Title: Acetic acid

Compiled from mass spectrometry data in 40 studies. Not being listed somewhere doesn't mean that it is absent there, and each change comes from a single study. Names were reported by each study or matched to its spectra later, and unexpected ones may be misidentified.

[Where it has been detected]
- feces (Homo sapiens); 8 studies
- blood serum (Mus musculus); 5 studies
- feces (Mus musculus); 5 studies
- blood serum (Homo sapiens); 2 studies
- blood plasma (Homo sapiens); 2 studies
- colon contents (Mus musculus); 2 studies
- whey (Acetobacter fabarum with Lactococcus lactis with Bos taurus); 1 study
- whey (Acetobacter ghanensis with Lactococcus lactis with Bos taurus); 1 study
- milk (Bos taurus); 1 study
- diabetic foot ulcer (Homo sapiens with Staphylococcus aureus); 1 study
- nasopharynx (Homo sapiens); 1 study
- fermented milk (Lactococcus lactis with Bos taurus); 1 study
- whey (Lactococcus lactis with Bos taurus); 1 study
- leaf (Medicago truncatula); 1 study
- hepatocellular carcinoma (Mus musculus); 1 study
- colon (Mus musculus); 1 study
- liver (Mus musculus); 1 study
- intestinal contents (Mus musculus); 1 study
- kidney (Mus musculus); 1 study
- feces (Mus musculus with Lacticaseibacillus rhamnosus with Bifidobacterium animalis with Bifidobacterium breve with Bifidobacterium longum); 1 study
- brown adipocytes (Mus musculus); 1 study
- blood serum (Mus musculus with Babesia microti); 1 study
- longissimus dorsi muscle (Oryctolagus cuniculus); 1 study
- cheese (Ovis aries with Penicillium roqueforti); 1 study
- feces (Rattus norvegicus); 1 study
- tuber (Solanum tuberosum); 1 study
- anogenital region body odor (Suricata suricatta); 1 study
- fruiting body (Tuber magnatum); 1 study
- wine (Vitis vinifera with Saccharomyces cerevisiae with Torulaspora delbrueckii with Lachancea thermotolerans with Pichia kluyveri with Metschnikowia pulcherrima with Starmerella bacillaris with Kazachstania aerobia); 1 study
- wine (Vitis vinifera with Saccharomyces cerevisiae); 1 study
- sediment porewater (microbial community); 1 study

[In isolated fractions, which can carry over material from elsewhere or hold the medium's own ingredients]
- cultured cells, headspace volatiles (Klebsiella pneumoniae); 1 study
- culture medium (Lachnospiraceae bacterium); 1 study

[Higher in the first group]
- anaerobic PYG culture medium supernatant; Lachnospiraceae bacterium culture supernatant vs uninoculated PYG medium: 5.5-fold (n=3)
- liver tissue of mice with MAFLD-associated hepatocellular carcinoma; intermittent fasting vs control: 1.6-fold (n=5)

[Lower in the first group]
- feces of female C57BL/6J mice; vancomycin vs saline, day 7: 290-fold (n=5)
- feces of female C57BL/6J mice; levofloxacin vs saline, day 7: 4.4-fold (n=5)
- feces of female C57BL/6J mice; linezolid vs saline, day 7: 21-fold (n=5)
- colonic feces of Sprague-Dawley rats; podophyllotoxin (20 mg/kg/day) vs control: 1.6-fold (n=7)
- intestinal contents of mice; renal ischemia-reperfusion vs sham: 1.7-fold (n=7)